Metabolites of human HCT116 colorectal cancer cells treated with control siRNA (positive-ion LC-MS)

HCT116 human colorectal carcinoma cells received a non-targeting control siRNA for 48 hours before they were extracted in cold aqueous methanol and analysed by reversed-phase UPLC-MS in positive ion mode. They are the reference state for a study of knocking down CPT2. CPT2 is the mitochondrial enzyme that releases long-chain fatty acyl groups from carnitine so that they can undergo beta-oxidation.

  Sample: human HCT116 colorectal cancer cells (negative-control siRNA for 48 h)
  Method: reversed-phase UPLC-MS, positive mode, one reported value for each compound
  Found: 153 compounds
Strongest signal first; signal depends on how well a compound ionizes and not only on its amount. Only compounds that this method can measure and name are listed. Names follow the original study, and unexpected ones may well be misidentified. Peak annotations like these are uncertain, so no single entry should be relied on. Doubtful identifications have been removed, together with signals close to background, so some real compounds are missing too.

  Glutathione
  Sphinganine
  CAR 18:2
  AMP
  SM 18:1;O2/16:0
  MG 18:0
  Phosphocholine
  Phenylalanine
  LPC 16:0
  Leucine
  Sphingosine
  LPC 18:1
  Ala-Arg
  Tyrosine
  Creatine
  Nicotinamide
  Oleoyl ethanolamide
  NAD+
  HexCer 18:1;O2/16:0
  HexCer 18:1;O2/18:0
  PE P-18:0/20:4
  PC 16:0_18:1
  PC 18:1_18:2
  Urea
  Gly-Tyr
  Hypoxanthine
  PC 16:0_16:0
  LPC 18:0
  Arginine
  Betaine
  Tryptophan
  PC 16:0_18:2
  CAR 18:0
  PC 18:1_18:1
  PC 16:0_18:0
  Glutamic acid
  Deoxycarnitine
  PC O-16:0_22:6
  Proline
  UMP
  Choline
  CAR 18:1
  LPE 18:1
  CAR 16:0
  LPC 16:1
  LPE 18:0
  TG 14:0_16:0_20:4
  GMP
  PC O-18:1_20:4
  CAR 14:1
  Cer 18:1;O2/16:0
  SM 18:1;O2/24:0
  PC P-18:0/20:4
  SM 18:1;O2/18:0
  LPE 20:4
  PE 18:1_18:1
  Methionine
  PC 18:1_22:5
  LPE 18:2
  Asp-Asp
  TG 16:0_16:0_16:1
  Arg-Ile
  Ile-Tyr
  Palmitoleoyl ethanolamide
  MG 18:1
  LPC P-16:0
  LPC O-18:0
  Pro-Val
  dGMP
  FAD
  Glu-Met
  LPC O-16:0
  PC 16:0_22:6
  S-Adenosylmethionine
  DG 16:0_16:0
  SM 18:1;O2/14:0
  Arg-Glu
  Pantothenic acid
  PC 18:0_20:4
  LPC 20:4
  LPI 20:4
  LPE 22:5
  LPE 16:0
  PC 18:0_22:6
  Asn-Phe
  ADP
  Adenosine
  Phe-Phe
  5'-Methylthioadenosine
  Tyr-Leu
  PC 18:1_22:6
  Thr-Phe
  CAR 2:0
  Citrulline
  Thiamine
  Asn-Trp
  Uracil
  Inosine
  Phe-Ser
  Phe-Pro
  Cytidine
  DG 16:1_18:0
  MG 16:0
  Threonine
  Asn-Tyr
  His-Phe
  LPC 15:0
  LPC 22:5
  Phe-Glu
  PE P-16:0/18:2
  Phe-Tyr
  Ala-Phe
  Palmitoylethanolamide
  S-Adenosylhomocysteine
  His-Leu
  Uridine
  PC O-16:0_18:2
  Ser-Phe
  PE O-18:1_22:6
  Asp-Phe
  Cholesterol sulfate
  LPC 14:0
  Ile-Ile
  LPC 22:6
  CAR 5:0
  Cystathionine
  Lysine
  CAR 3:0
  Ile-Ser
  Xanthine
  PE 18:0_18:0
  Phe-Gly
  Phe-Val
  DG 18:0_18:0
  PS 18:0_18:1
  3-Methyl-2-oxovaleric acid
  Pro-Ile
  UDP-glucuronic acid
  PE 18:1_22:4
  Taurine
  Leu-Ala
  CAR 4:0
  N-Acetylaspartic acid
  Glu-Phe
  PC 14:0_18:1
  PC 16:0_20:5
  UDP
  Glucosamine 6-phosphate
  UDP-N-acetylglucosamine
  6-Phosphogluconic acid
  PA 18:1_18:1
  Kynurenine
  PC O-16:0_20:4

After glutathione, the strongest signals include the sphingoid bases sphinganine and sphingosine, together with sphingomyelins and hexosylceramides. Ion intensities depend on how readily each compound ionizes, which may exaggerate these easily protonated bases. Choline-pathway metabolites (phosphocholine, choline, lysophosphatidylcholines and phosphatidylcholines) and long-chain acylcarnitines such as CAR 18:2, CAR 18:0 and CAR 16:0 are well represented.